## alpha-Tocopherol

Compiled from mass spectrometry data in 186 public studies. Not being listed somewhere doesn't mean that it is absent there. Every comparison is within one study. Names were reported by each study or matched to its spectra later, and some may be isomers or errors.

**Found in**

* blood plasma (Homo sapiens) | 27 studies
* blood serum (Homo sapiens) | 17 studies
* feces (Mus musculus) | 16 studies
* blood serum (Mus musculus) | 13 studies
* feces (Homo sapiens) | 10 studies
* liver (Mus musculus) | 7 studies
* cecal contents (Mus musculus) | 6 studies
* blood plasma (Mus musculus) | 4 studies
* blood serum (Rattus norvegicus) | 4 studies
* shoot (Arabidopsis thaliana) | 3 studies
* intestinal contents (Mus musculus) | 3 studies
* breast milk (Homo sapiens) | 2 studies
* colon contents (Mus musculus) | 2 studies
* gastrocnemius muscle (Mus musculus) | 2 studies
* brain (Mus musculus) | 2 studies
* heart (Mus musculus) | 2 studies
* grain (Oryza sativa) | 2 studies
* blood serum (Sus scrofa) | 2 studies
* leaf (Amaranthus caudatus) | 1 study
* seed (Amaranthus caudatus) | 1 study
* leaf (Amaranthus cruentus) | 1 study
* seed (Amaranthus cruentus) | 1 study
* leaf (Amaranthus hypochondriacus) | 1 study
* seed (Amaranthus hypochondriacus) | 1 study
* seed (Arabidopsis thaliana) | 1 study
* seedling (Arabidopsis thaliana) | 1 study
* leaf (Arabidopsis thaliana) | 1 study
* aerial parts (Arabidopsis thaliana) | 1 study
* taproot (Beta vulgaris) | 1 study
* blood serum (Bos taurus) | 1 study
* feces (Bos taurus) | 1 study
* rectal contents (Bos taurus) | 1 study
* milk (Bos taurus) | 1 study
* rectal contents (Capra hircus) | 1 study
* feces (Capra hircus) | 1 study
* cultured cells (Chaetoceros tenuissimus) | 1 study
* cultured cells (Chlamydomonas reinhardtii) | 1 study
* needle (Cryptomeria fortunei) | 1 study
* head (Drosophila melanogaster) | 1 study
* liver (Eleutheronema tetradactylum) | 1 study
* feces (Felis catus) | 1 study
* blood plasma (Gallus gallus) | 1 study
* blood plasma (Gallus gallus with Mycoplasma synoviae) | 1 study
* HEK293 cells (Homo sapiens) | 1 study
* nasal cavity (Homo sapiens) | 1 study
* carotid atherosclerotic plaque (Homo sapiens) | 1 study
* colostrum (Homo sapiens) | 1 study
* diabetic foot ulcer (Homo sapiens with Staphylococcus aureus) | 1 study
* seminal plasma (Homo sapiens) | 1 study
* platelets (Homo sapiens) | 1 study
* biliary organoids (Homo sapiens) | 1 study
* bronchial epithelial lining fluid (Homo sapiens) | 1 study
* nasal lavage fluid (Homo sapiens) | 1 study
* sputum (Homo sapiens) | 1 study
* B cells (Homo sapiens) | 1 study
* B cells (Homo sapiens with Human gammaherpesvirus 4) | 1 study
* PC-3M cells (Homo sapiens) | 1 study
* urine (Homo sapiens) | 1 study
* skin (Homo sapiens) | 1 study
* patient-derived xenograft tumor (Homo sapiens with Mus musculus) | 1 study
* breast tumor (Homo sapiens) | 1 study
* meconium (Homo sapiens) | 1 study
* leukocytes (Homo sapiens) | 1 study
* oropharynx (Homo sapiens) | 1 study
* MCF-7 cells (Homo sapiens) | 1 study
* MDA-MB-231 cells (Homo sapiens) | 1 study
* glioblastoma xenograft (Homo sapiens with Mus musculus) | 1 study
* nasal mucus (Homo sapiens) | 1 study
* pancreas (Homo sapiens) | 1 study
* Panc 10.05 cells (Homo sapiens) | 1 study
* leaf (Hordeum vulgare) | 1 study
* ISE6 cells (Ixodes scapularis) | 1 study
* ISE6 cells (Ixodes scapularis with Anaplasma phagocytophilum) | 1 study
* ISE6 cells (Ixodes scapularis with Borrelia burgdorferi) | 1 study
* ISE6 cells (Ixodes scapularis with Rickettsia buchneri) | 1 study
* flower (Kalanchoe fedtschenkoi) | 1 study
* shoot tip (Kalanchoe fedtschenkoi) | 1 study
* root tip (Kalanchoe fedtschenkoi) | 1 study
* stem (Kalanchoe fedtschenkoi) | 1 study
* seed (Medicago truncatula) | 1 study
* cultured cells (Microchloropsis gaditana) | 1 study
* 4T1 tumor (Mus musculus) | 1 study
* MSIE cells (Mus musculus) | 1 study
* lung (Mus musculus) | 1 study
* epididymal white adipose tissue (Mus musculus) | 1 study
* skeletal muscle (Mus musculus) | 1 study
* visceral white adipose tissue (Mus musculus) | 1 study
* embryonic stem cells (Mus musculus) | 1 study
* prostate (Mus musculus) | 1 study
* placenta (Mus musculus) | 1 study
* fetal serum (Mus musculus) | 1 study
* quadriceps muscle (Mus musculus) | 1 study
* kidney (Mus musculus) | 1 study
* entorhinal cortex (Mus musculus) | 1 study
* primary visual cortex (Mus musculus) | 1 study
* embryonic fibroblasts (Mus musculus) | 1 study
* striatum (Mus musculus) | 1 study
* leaf (Nicotiana tabacum with Enterobacter hormaechei) | 1 study
* leaf (Nicotiana tabacum) | 1 study
* seed (Oryza sativa) | 1 study
* rumen contents (Ovis aries) | 1 study
* fruit (Panax ginseng) | 1 study
* hepatopancreas (Penaeus vannamei) | 1 study
* leaf (Pisum sativum) | 1 study
* cambium (Populus tremula) | 1 study
* expanding xylem (Populus tremula) | 1 study
* mature xylem (Populus tremula) | 1 study
* cultured cells (Prochlorococcus marinus) | 1 study
* blood plasma (Rattus norvegicus) | 1 study
* cecal content (Rattus norvegicus) | 1 study
* esophagus (Rattus norvegicus) | 1 study
* intestinal contents (Rattus norvegicus) | 1 study
* left ventricle (Rattus norvegicus) | 1 study
* ovary (Solanum lycopersicum) | 1 study
* milk (Sus scrofa) | 1 study
* liver (Sus scrofa) | 1 study
* heart (Sus scrofa) | 1 study
* grain flour (Triticum aestivum) | 1 study
* leaf (Vitis vinifera) | 1 study
* berry (Vitis vinifera) | 1 study
* supragingival dental plaque (microbial community with Homo sapiens) | 1 study

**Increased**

* ApcMin/+ vs wild type, both on a high-fat diet, in blood serum of male mice on a 60% high-fat diet: 2.3-fold (n=6)
* antibiotic cocktail vs none, both with DHA, in colonic contents of mice: 1.5-fold (n=6)
* Stm6Glc4 vs wild-type CC406, during H2 production, in Chlamydomonas reinhardtii cells from photobioreactor cultures: quantified only in Stm6Glc4 during H2 (n=3)
* Pkm2 knockout (4-hydroxytamoxifen-induced Cre-ER) vs wild type, in immortalized mouse embryonic fibroblasts (Pkm2 floxed, Cre-ER): 6.2-fold (n=4)
* 24 h fasting vs ad libitum feeding, in intestinal contents of male C57BL/6J mice: 6-fold (n=5)
* 40 vs 20 days after topping, field site LF, in leaves of field-grown Nicotiana tabacum cv. K326 plants: 2.3-fold (n=3)
* winter vs summer, in needles of mature Cryptomeria fortunei trees: 3.8-fold (n=3)
* KMT9α siRNA knockdown vs control siRNA (72 h), in human PC-3M prostate cancer cells: 2-fold (n=6)
* ahp2,3,5 triple mutant vs wild type, without NaCl, in whole 11-day-old Arabidopsis thaliana seedlings grown on agar plates: 1.9-fold (n=5)
* arr1,10,12 triple mutant vs wild type, without NaCl, in whole 11-day-old Arabidopsis thaliana seedlings grown on agar plates: 1.7-fold (n=5)
* ahp2,3,5 triple mutant vs wild type, both 200 mM NaCl for 24 h, in whole 11-day-old Arabidopsis thaliana seedlings grown on agar plates: 1.5-fold (n=5)
* mto1 mutant vs wild type, in aerial parts of 18-day-old Arabidopsis thaliana Col-0 seedlings grown on MS agar with 1% sucrose: 1.5-fold (n=13)

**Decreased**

* day 21 vs day 10 of experimental autoimmune myocarditis, vehicle-treated, in blood plasma of male BALB/c mice with experimental autoimmune myocarditis: 1.6-fold (n=6)
* antibiotic treatment vs untreated, in feces of female C57BL/6J mice: 2.2-fold (n=8)
* multiplex Hd2/Hd4/Hd5/GS3/GN1a/Sd1 mutant vs wild type, in dehusked grain of Hassawi red rice (Oryza sativa): 3.1-fold (n=3)
* yogurt (fermented) vs non-fermented milk, in lyophilized dairy products made from cow's milk: 2.1-fold (n=5)
* pollinated vs unpollinated, 2 days after anthesis, wild type, in ovaries of Solanum lycopersicum cv. Micro-Tom plants: 2.3-fold (n=6)
* pollinated vs unpollinated, 4 days after anthesis, wild type, in ovaries of Solanum lycopersicum cv. Micro-Tom plants: 5.3-fold (n=6)
* procera mutant vs wild type, at anthesis, in ovaries of Solanum lycopersicum cv. Micro-Tom plants: 2.3-fold (n=6)
* procera mutant vs wild type, unpollinated, 2 days after anthesis, in ovaries of Solanum lycopersicum cv. Micro-Tom plants: 3.8-fold (n=6)
* procera mutant vs wild type, unpollinated, 4 days after anthesis, in ovaries of Solanum lycopersicum cv. Micro-Tom plants: 8.4-fold (n=6)
* Hi-MYC vs wild type, both on control diet, in dorsolateral prostate lobes of 24-week-old FVB mice: 1.8-fold (n=6)

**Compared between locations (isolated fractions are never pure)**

* expanding xylem vs cambium, in tangential cryosections of the stem wood-forming zone of mature Populus tremula trees: 2.8-fold lower (n=5)